3-Hydroxymyristic acid

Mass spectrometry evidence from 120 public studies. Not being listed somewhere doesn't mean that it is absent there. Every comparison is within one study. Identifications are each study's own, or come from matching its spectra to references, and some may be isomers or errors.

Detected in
- blood plasma (Homo sapiens)	14 studies
- feces (Mus musculus)	14 studies
- feces (Homo sapiens)	9 studies
- blood serum (Mus musculus)	8 studies
- blood serum (Homo sapiens)	6 studies
- cecal contents (Mus musculus)	5 studies
- cecal contents (Gallus gallus)	4 studies
- colon contents (Mus musculus)	4 studies
- blood serum (Rattus norvegicus)	4 studies
- head (Drosophila melanogaster)	2 studies
- saliva (Homo sapiens)	2 studies
- liver (Mus musculus)	2 studies
- heart (Mus musculus)	2 studies
- cultured cells (Acidithiobacillus ferrooxidans)	1 study
- seed (Amaranthus caudatus)	1 study
- seed (Amaranthus cruentus)	1 study
- seed (Amaranthus hypochondriacus)	1 study
- cultured cells (Bacillus siamensis)	1 study
- cultured cells (Bacteria)	1 study
- rectal contents (Bos taurus)	1 study
- blood plasma (Canis lupus familiaris)	1 study
- rumen fluid (Capra hircus)	1 study
- blood serum (Capra hircus)	1 study
- feces (Cervus elaphus)	1 study
- whole body (Drosophila melanogaster)	1 study
- cultured cells (Escherichia coli)	1 study
- feces (Felis catus)	1 study
- cultured cells (Helicobacter pylori)	1 study
- HEK293 cells (Homo sapiens)	1 study
- HCCLM3 cells (Homo sapiens)	1 study
- colostrum (Homo sapiens)	1 study
- bronchial epithelial lining fluid (Homo sapiens)	1 study
- nasal lavage fluid (Homo sapiens)	1 study
- sputum (Homo sapiens)	1 study
- breast milk (Homo sapiens)	1 study
- PC-3M cells (Homo sapiens)	1 study
- patient-derived xenograft tumor (Homo sapiens with Mus musculus)	1 study
- breast tumor (Homo sapiens)	1 study
- cultured cells (Klebsiella pneumoniae)	1 study
- feces (Manis javanica with Manis pentadactyla)	1 study
- intestinal contents (Mus musculus)	1 study
- feces (Mus musculus with Limosilactobacillus fermentum)	1 study
- intestine (Mus musculus)	1 study
- colon (Mus musculus)	1 study
- blood plasma (Mus musculus)	1 study
- grain (Oryza sativa)	1 study
- colonic contents (Ovis aries)	1 study
- blood serum (Ovis aries)	1 study
- cecal content (Rattus norvegicus)	1 study
- intestinal contents (Rattus norvegicus)	1 study
- cultured cells (Saccharomyces cerevisiae)	1 study
- feces (Sus scrofa)	1 study
- blood plasma (Sus scrofa)	1 study
- heart (Sus scrofa)	1 study
- pupa (Telenomus remus)	1 study
- compost (microbial community)	1 study
- aerobic granular sludge (microbial community)	1 study
- enrichment culture (microbial community)	1 study
- anammox biofilm (microbial community)	1 study
- rhizosphere soil (microbial community with Solanum lycopersicum)	1 study
- rhizosphere soil (microbial community with Solanum lycopersicum with Ralstonia solanacearum)	1 study
- hindgut (microbial community with Bombus terrestris)	1 study
- rhizosphere soil (microbial community with Glycine max)	1 study

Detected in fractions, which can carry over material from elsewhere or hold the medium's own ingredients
- cultured cells, culture medium (Escherichia coli)	1 study
- fecal microbiota, extracellular vesicles (Homo sapiens)	1 study
- cultured cells, culture medium (Streptomyces sp. HU2014)	1 study
- synthetic bacterial community culture, culture medium (microbial community)	1 study

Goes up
- podophyllotoxin (20 mg/kg/day) vs control [serum of Sprague-Dawley rats]: 3.5× (n=7)
- high-fat diet vs standard diet, wild type [blood serum of adult male C57BL/6J mice]: 4.2× (n=4)
- high-fat diet vs standard diet, NQO1 transgenic [blood serum of adult male C57BL/6J mice]: 3.6× (n=5)
- calorie restriction (fasted overnight) vs ad libitum feeding (not fasted) [blood serum of 87-week-old female C57BL/6J mice]: 2.6× (n=8)
- 4 h time-restricted feeding (fasted overnight) vs ad libitum feeding (not fasted) [blood serum of 87-week-old female C57BL/6J mice]: 1.6× (n=7)
- subarachnoid hemorrhage vs sham (24 h) [colon feces of adult male C57BL/6J mice]: 2.4× (n=7)
- redeye mutant vs iso31 control [heads of mixed-sex adult Drosophila melanogaster on the iso31 background]: 1.9× (n=5)
- ERRα knockout vs wild type [hearts of 15-week-old male FVB mice]: 1.6× (n=8)
- IACS-010759 vs untreated, IACS-responsive PDX [xenografts in Swiss nude mice of an IACS-010759-responsive patient-derived ER+ breast cancer bone metastasis model]: 3.6× (n=5)

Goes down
- ApcMin/+ vs wild type, both on a high-fat diet [blood serum of male mice on a 60% high-fat diet]: 1.5× (n=6)
- Charles River (hyperparasitemia-susceptible) vs Jackson (resistant) vendor mice [blood serum of 7-week-old female C57BL/6 mice]: 1.9× (n=6)
- saline-alkali stress (pH 8.5, 0.5% NaCl) vs normal medium [colonies of Bacillus siamensis BT-9-1 grown on YM agar]: 5.9× (n=3)
- non-absorbable antibiotics vs saline, both after total lung irradiation [feces of mice]: 2.4× (n=6)
- postnatal day 56 vs postnatal day 21, vehicle-treated [liver of C57BL/6 mice]: 1.5× (n=6)